N-Oleoyl serine

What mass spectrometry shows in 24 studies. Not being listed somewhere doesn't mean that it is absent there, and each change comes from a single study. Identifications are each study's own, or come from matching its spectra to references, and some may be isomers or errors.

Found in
* blood plasma (Homo sapiens) — 10 studies
* blood serum (Homo sapiens) — 6 studies
* brain (Mus musculus) — 2 studies
* feces (Felis catus) — 1 study
* PC-3M cells (Homo sapiens) — 1 study
* skin (Homo sapiens) — 1 study
* feces (Homo sapiens) — 1 study
* glioblastoma xenograft (Homo sapiens with Mus musculus) — 1 study
* placenta (Mus musculus) — 1 study
* striatum (Mus musculus) — 1 study
* liver (Mus musculus) — 1 study
* feces (Mus musculus) — 1 study
* blood serum (Sus scrofa) — 1 study

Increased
* postnatal day 56 vs postnatal day 21, vehicle-treated — mid-brain segment including basal ganglia of C57BL/6 mice — 2.2x (n=6)
* postnatal day 56 vs postnatal day 21, vehicle-treated — liver of C57BL/6 mice — 1.7x (n=6)

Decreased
* acute wound edge day 1 vs unwounded skin — skin biopsies from the lower leg of older human adults — 2.2x (n=13)
* acute wound edge day 7 vs unwounded skin — skin biopsies from the lower leg of older human adults — 2.2x (n=13)
* chronic venous ulcer edge vs unwounded skin — skin biopsies from the lower leg of older human adults — 4.5x (n=9)